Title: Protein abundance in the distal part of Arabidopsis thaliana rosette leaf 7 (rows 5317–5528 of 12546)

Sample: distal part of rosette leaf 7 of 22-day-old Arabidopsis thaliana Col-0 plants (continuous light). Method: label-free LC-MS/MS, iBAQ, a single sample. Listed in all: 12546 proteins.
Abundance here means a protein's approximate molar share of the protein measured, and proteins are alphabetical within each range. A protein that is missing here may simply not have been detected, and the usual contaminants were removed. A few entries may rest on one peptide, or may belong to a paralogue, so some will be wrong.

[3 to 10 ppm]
  ABA4 – Protein ABA DEFICIENT 4, chloroplastic
  ABCI20 – ABC transporter I family member 20
  ACD11 – Accelerated cell death 11
  ACER – Alkaline ceramidase
  ACX2 – Acyl-coenzyme A oxidase 2, peroxisomal
  AKR4C8 – Aldo-keto reductase family 4 member C8
  AL7 – PHD finger protein ALFIN-LIKE 7
  ALA1 – Phospholipid-transporting ATPase 1
  ALC – Transcription factor ALC
  ANN3 – Annexin D3
  ANX2 – Receptor-like protein kinase ANXUR2
  ARR15 – Two-component response regulator ARR15
  At1g01730 – T1N6.14 protein
  At1g04970 – Putative BPI/LBP family protein At1g04970
  At1g11330 – G-type lectin S-receptor-like serine/threonine-protein kinase At1g11330
  At1g12200 – Flavin-containing monooxygenase FMO GS-OX-like 2
  At1g12850 – At1g12850/F13K23_8
  At1g13470 – (thale cress) hypothetical protein
  At1g14620 – Large ribosomal subunit protein mL46
  At1g16210 – Coiled-coil domain-containing protein
  At1g16740 – 50S ribosomal protein L20
  At1g16870 – Small ribosomal subunit protein mS29
  At1g19430 – Probable methyltransferase PMT28
  At1g23220 – Dynein light chain
  At1g33170 – Probable methyltransferase PMT18
  At1g44770 – At1g44770
  At1g47840 – Hexokinase-like 1 protein
  At1g48460 – Uncharacterized protein
  AT1G50120
  At1g60730 – Probable aldo-keto reductase 5
  At1g64355 – 1-acyl-sn-glycerol-3-phosphate acyltransferase
  At2g05790 – glucan endo-1,3-beta-D-glucosidase
  At2g17540 – At2g17540
  AT2G17930
  At2g18630 – UPF0496 protein At2g18630
  At2g20020 – CRS2-associated factor 1, chloroplastic
  At2g20390 – Cytochrome oxidase complex assembly protein
  At2g20560 – J domain-containing protein
  At2g26780 – ARM repeat superfamily protein
  At2g27385 – At2g27385
  At2g32850 – non-specific serine/threonine protein kinase
  At2g33850 – (thale cress) hypothetical protein
  At2g37680 – Glucose-induced degradation-like protein
  At2g38840 – Putative guanylate binding protein
  AT2G45730
  At2g46780 – RRM domain-containing protein
  At2g47060 – Probable receptor-like protein kinase At2g47060
  At3g01590 – glucose-6-phosphate 1-epimerase
  At3g01920 – Threonylcarbamoyl-AMP synthase
  At3g02710 – ARM repeat superfamily protein
  At3g03320 – ASCH domain-containing protein
  At3g08840 – D-alanine-D-alanine ligase family
  At3g08930 – LIMR family protein At3g08930
  AT3G13180
  At3g14220 – GDSL esterase/lipase At3g14220
  At3g15160 – AP-5 complex subunit zeta-1
  At3g15180 – ARM repeat superfamily protein
  At3g16175 – Acyl-coenzyme A thioesterase 13
  At3g18240 – Small ribosomal subunit protein mS35 mitochondrial conserved domain-containing protein
  At3g18580 – (thale cress) hypothetical protein
  At3g19950 – E3 ubiquitin-protein ligase RING1-like
  At3g26700 – non-specific serine/threonine protein kinase
  At3g50560 – AT3g50560/T20E23_160
  AT3G52660
  AT3G54200
  At3g56120 – tRNA (guanine(37)-N(1))-methyltransferase 1
  AT3G56750
  At3g58600 – Adaptin ear-binding coat-associated protein 1 NECAP-1
  At3g61770 – (thale cress) hypothetical protein
  At4g01330 – non-specific serine/threonine protein kinase
  At4g10330 – (thale cress) hypothetical protein
  At4g10970 – Ribosome maturation factor
  At4g11860 – Uncharacterized protein AT4g11860
  At4g12900 – Gamma interferon responsive lysosomal thiol (GILT) reductase family protein
  AT4G15020
  At4g15420 – Ubiquitin fusion degradation UFD1 family protein
  AT4G15960
  At4g24805 – (thale cress) hypothetical protein
  At5g08320 – At5g08320
  At5g15810 – tRNA (guanine(26)-N(2))-dimethyltransferase 1
  At5g17010 – D-xylose-proton symporter-like 2
  AT5G17440
  At5g18500 – Probable receptor-like protein kinase At5g18500
  At5g22480 – Zinc finger ZPR1-type domain-containing protein
  At5g24940 – Probable protein phosphatase 2C 71
  At5g28830 – Calcium-binding EF hand family protein
  At5g43745 – Putative ion channel POLLUX-like 2
  At5g44410 – Berberine bridge enzyme-like 27
  At5g48490 – Bifunctional inhibitor/plant lipid transfer protein/seed storage helical domain-containing protein
  At5g52180 – Dbj|BAA83359.1
  At5g52410 – Oxidoreductase/transition metal ion-binding protein
  At5g58200 – Phosphoesterase
  At5g58300 – Probable inactive receptor kinase At5g58300
  At5g61660 – AT5G61660 protein
  At5g62290 – Chloride conductance regulatory protein ICln
  At5g64500 – Probable sphingolipid transporter spinster homolog 2
  AT5G64670
  At5g65205 – AT5g10050/T31P16_40
  ATG7 – Ubiquitin-like modifier-activating enzyme atg7
  ATG9 – Autophagy-related protein 9
  AXL1 – NEDD8-activating enzyme E1 regulatory subunit AXL
  B3GALT12 – Probable beta-1,3-galactosyltransferase 12
  BRR2C – DExH-box ATP-dependent RNA helicase DExH14
  CAMTA2 – Calmodulin-binding transcription activator 2
  CASP – Protein CASP
  CDA6 – Cytidine deaminase 6
  CDC48C – Cell division control protein 48 homolog C
  CDS5 – Phosphatidate cytidylyltransferase 5, chloroplastic
  CEL1 – Endoglucanase 8
  CHR11 – ISWI chromatin-remodeling complex ATPase CHR11
  CLC-B – Chloride channel protein CLC-b
  CML35 – Probable calcium-binding protein CML35
  CML9 – Calmodulin-like protein 9
  COBL7 – COBRA-like protein 7
  COQ3 – Ubiquinone biosynthesis O-methyltransferase, mitochondrial
  COX11 – Cytochrome c oxidase assembly protein COX11, mitochondrial
  CPK1 – Calcium-dependent protein kinase 1
  CPK29 – Calcium-dependent protein kinase 29
  CRL – Chromophore lyase CRL, chloroplastic
  CYP59 – Peptidyl-prolyl cis-trans isomerase CYP59
  CYP71A23 – Cytochrome P450 71A23
  CYP71B34 – Cytochrome P450 71B34
  DELTA-ADR – AP-3 complex subunit delta
  DTX46 – Protein DETOXIFICATION 46, chloroplastic
  EIF4B1 – Eukaryotic translation initiation factor 4B1
  EX1 – Protein EXECUTER 1, chloroplastic
  EXL5 – Protein EXORDIUM-like 5
  EYA – Protein phosphatase EYA
  FAD2 – Delta(12)-fatty-acid desaturase
  FIM1 – Fimbrin-1
  GGH3 – Probable gamma-glutamyl hydrolase 3
  HOS15 – WD40 repeat-containing protein HOS15
  HSR4 – Protein HYPER-SENSITIVITY-RELATED 4
  IBR5 – Protein-tyrosine-phosphatase IBR5
  IDD6 – Protein indeterminate-domain 6, chloroplastic
  IPI:B2
  IPK – Isopentenyl phosphate kinase
  IREH1 – Probable serine/threonine protein kinase IREH1
  IWS1 – Protein IWS1 homolog 1
  JAR1 – Jasmonoyl--L-amino acid synthetase JAR1
  KCS9 – 3-ketoacyl-CoA synthase 9
  KINUB – Kinesin-like protein KIN-UB
  KU70 – ATP-dependent DNA helicase 2 subunit KU70
  KUA1 – Transcription factor KUA1
  LAX1 – Auxin transporter-like protein 1
  LCB2a – Long chain base biosynthesis protein 2a
  LCD – L-cysteine desulfhydrase
  LFR – Armadillo repeat-containing protein LFR
  LIS – U4/U6 small nuclear ribonucleoprotein PRP4-like protein
  LOX6 – Lipoxygenase 6, chloroplastic
  LPEAT1 – Lysophospholipid acyltransferase LPEAT1
  LSH10 – Protein LIGHT-DEPENDENT SHORT HYPOCOTYLS 10
  LSH6 – Protein LIGHT-DEPENDENT SHORT HYPOCOTYLS 6
  LWD1 – WD repeat-containing protein LWD1
  M3KE1 – MAP3K epsilon protein kinase 1
  MAMYB – Transcription factor MAMYB
  MCU2 – Calcium uniporter protein 2, mitochondrial
  MED9 – Mediator of RNA polymerase II transcription subunit 9
  MFT – Protein MOTHER of FT and TFL1
  ML5 – Protein MEI2-like 5
  NAGLU – Alpha-N-acetylglucosaminidase
  NF-YC11
  NHX1 – Sodium/hydrogen exchanger 1
  NPF1.2 – Protein NRT1/ PTR FAMILY 1.2
  OMA1 – Mitochondrial metalloendopeptidase OMA1
  PAD4 – Lipase-like PAD4
  PBC2 – Proteasome subunit beta type-3-B
  PDE318
  PDP3 – PWWP domain-containing protein 3
  PEX11A – Peroxisomal membrane protein 11A
  PGM48 – Plastoglobule-localized metallopeptidase 48, chloroplastic
  PHOX3 – Protein PHOX3
  PMAT2 – Phenolic glucoside malonyltransferase 2
  PP7 – Serine/threonine-protein phosphatase 7
  PRA1B6 – PRA1 family protein B6
  PUX13 – Plant UBX domain-containing protein 13
  PVA22 – Vesicle-associated protein 2-2
  QSOX2 – Sulfhydryl oxidase 2
  RABA5B – Ras-related protein RABA5b
  RAP74 – Transcription initiation factor IIF subunit alpha
  RFC4 – Replication factor C subunit 4
  RH5 – DEAD-box ATP-dependent RNA helicase 5
  RICE2 – Protein RISC-INTERACTING CLEARING 3'-5' EXORIBONUCLEASE 2
  RLF – Cytochrome b5 domain-containing protein RLF
  RPA2B – Replication protein A 32 kDa subunit B
  RPA3A – Replication protein A 14 kDa subunit A
  RPL13AC – Large ribosomal subunit protein uL13x
  RPP8L4 – Probable disease resistance RPP8-like protein 4
  SAG101 – Senescence-associated carboxylesterase 101
  SCD2 – Coiled-coil domain-containing protein SCD2
  SCPL7 – Serine carboxypeptidase-like 7
  SEH1 – Protein SEH1
  SIA1 – Sialyltransferase-like protein 1
  SMU2 – Suppressor of mec-8 and unc-52 protein homolog 2
  SPHK1 – Sphingosine kinase 1
  SUS6 – Sucrose synthase 6
  SWO1 – Protein SWOLLEN 1
  SYNC2 – Asparagine--tRNA ligase, cytoplasmic 2
  TAP46 – PP2A regulatory subunit TAP46
  TBR – Protein trichome birefringence
  TNO1 – Trans-Golgi network-localized SYP41-interacting protein 1
  TOM7-1 – Mitochondrial import receptor subunit TOM7-1
  TON2 – Probable serine/threonine-protein phosphatase 2A regulatory subunit B'' subunit TON2
  TOPP3 – Serine/threonine-protein phosphatase PP1 isozyme 3
  TPR4 – Topless-related protein 4
  UGT80B1 – Sterol 3-beta-glucosyltransferase UGT80B1
  UGT86A2 – UDP-glycosyltransferase 86A2
  UPL3 – E3 ubiquitin-protein ligase UPL3
  VAR3 – Zinc finger protein VAR3, chloroplastic
  WAV2 – Alpha/beta hydrolase domain-containing protein WAV2
  WDR5A – COMPASS-like H3K4 histone methylase component WDR5A
  XTH22 – Xyloglucan endotransglucosylase/hydrolase protein 22